Title: Terpene changes between stages EL35 and EL36 in Italia table grape berries (Vitis vinifera)

Berries of the Muscat table grape cultivar Italia were compared at EL36, when sugar content is intermediate, and EL35, when berries start to colour and soften. Monoterpenes give Muscat grapes their floral aroma and accumulate in free and glycoside-bound forms. Both forms were measured from berry juice by headspace solid-phase microextraction GC-MS and are pooled here.

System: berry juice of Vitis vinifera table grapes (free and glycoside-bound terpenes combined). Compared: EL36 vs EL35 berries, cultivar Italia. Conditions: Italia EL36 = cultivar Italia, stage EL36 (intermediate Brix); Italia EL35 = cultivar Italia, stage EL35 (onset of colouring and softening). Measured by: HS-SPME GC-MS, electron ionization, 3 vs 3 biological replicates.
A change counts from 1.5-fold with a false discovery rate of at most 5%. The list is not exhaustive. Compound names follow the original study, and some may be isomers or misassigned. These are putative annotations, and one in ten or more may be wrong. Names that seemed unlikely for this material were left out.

Of 20 compounds tested, 14 were higher and none lower in “Italia EL36” than in “Italia EL35”.

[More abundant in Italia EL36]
cis-beta-Ocimene: 11x; cis-Linalool oxide (furanoid): 7.2x; Terpinen-4-ol: 5.8x; (E,Z)-Allo-ocimene: 4.9x; Myrcene: 4.4x; Linalool: 3.9x; Geraniol: 3.7x; cis-Isogeraniol: 3.2x; Nerol: 3x; Allo-ocimene: 2.9x; trans-Linalool oxide (furanoid): 2.7x; Terpinolene: 2.6x; Phellandrene: 2.2x; Geranic acid: 1.7x.

Every terpene that changed was higher at EL36. The largest rises were in cis-beta-ocimene, cis-furanoid linalool oxide and terpinen-4-ol, with linalool up nearly fourfold. Geranic acid rose least.